SQDG 16:0_18:2

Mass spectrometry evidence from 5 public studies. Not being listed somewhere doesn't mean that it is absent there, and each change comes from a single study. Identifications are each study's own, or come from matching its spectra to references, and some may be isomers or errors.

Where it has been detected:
• shoot (Arabidopsis thaliana): 1 study
• flower bud (Malus domestica): 1 study
• seed (Sorghum bicolor): 1 study
• berry (Vitis vinifera): 1 study
• cultured cells (microbial community): 1 study

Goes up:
• developing grains of Sorghum bicolor 32 days after flowering | glutinous cultivar GJH1 vs non-glutinous cultivar BTx623 | 2.7-fold (n=3)
• shoots of 14-day-old Arabidopsis thaliana seedlings grown in vitro | tunicamycin (100 ng/ml) vs DMSO, ire1a ire1b double mutant | 2.6-fold (n=6)